== Syringic acid glucoside ==

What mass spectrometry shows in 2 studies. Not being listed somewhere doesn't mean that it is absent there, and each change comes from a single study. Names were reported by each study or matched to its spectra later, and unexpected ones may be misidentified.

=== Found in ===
- phloem (Populus tremula)  1 study
- cambium (Populus tremula)  1 study
- expanding xylem (Populus tremula)  1 study
- mature xylem (Populus tremula)  1 study
- xylem fibers (Populus tremula)  1 study
- xylem ray cells (Populus tremula)  1 study

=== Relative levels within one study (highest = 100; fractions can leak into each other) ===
- Populus tremula: expanding xylem 100, cambium 48, mature xylem 37, phloem 8

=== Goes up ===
- 0.4 mM vs 2.0 mM ammonium [xylem sap of greenhouse-grown Populus × canescens clone INRA 717-1B4 plants]: 1.8-fold (n=6)
- 0.4 mM vs 2.0 mM nitrate [xylem sap of greenhouse-grown Populus × canescens clone INRA 717-1B4 plants]: 2.2-fold (n=5)

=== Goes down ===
- nitrate vs ammonium, both at 8.0 mM [xylem sap of greenhouse-grown Populus × canescens clone INRA 717-1B4 plants]: 2.1-fold (n=6)
- 8.0 mM vs 2.0 mM nitrate [xylem sap of greenhouse-grown Populus × canescens clone INRA 717-1B4 plants]: 1.8-fold (n=6)

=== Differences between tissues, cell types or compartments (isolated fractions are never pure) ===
- mature xylem vs expanding xylem [Populus tremula]: 3.1-fold lower (n=5)
- phloem vs cambium [Populus tremula]: 6.1-fold lower (n=5)